# Plasma metabolites in people with pulmonary nodules compared with healthy individuals

Fasting blood plasma from patients with pulmonary nodules and from healthy volunteers at one hospital was extracted with methanol and profiled by untargeted reverse-phase LC-MS in negative ion mode. Pulmonary nodules are small lung lesions found on imaging; most are benign, but some are early cancers, which is why blood markers that separate them from healthy lungs and from lung cancer are sought.

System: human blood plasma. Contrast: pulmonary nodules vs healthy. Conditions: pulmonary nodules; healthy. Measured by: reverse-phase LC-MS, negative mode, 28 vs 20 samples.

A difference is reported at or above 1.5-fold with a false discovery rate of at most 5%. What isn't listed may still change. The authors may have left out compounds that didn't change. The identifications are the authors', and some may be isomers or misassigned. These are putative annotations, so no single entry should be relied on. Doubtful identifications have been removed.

Of 4 compounds tested, 2 were higher and none lower in “pulmonary nodules” than in “healthy”.

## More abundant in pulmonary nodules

| metabolite | fold | same direction in |
| --- | --- | --- |
| Oleic acid | 1.6x | 23/28 |
| Linoleic acid | 1.5x | 23/28 |

Oleic acid and linoleic acid, two of the most common long-chain fatty acids in plasma, are both higher in the nodule group. Unesterified fatty acids in plasma vary with fasting, stress and how long blood sits before centrifugation, and individuals within each group differ widely, so the shift is modest and should be read with those factors in mind.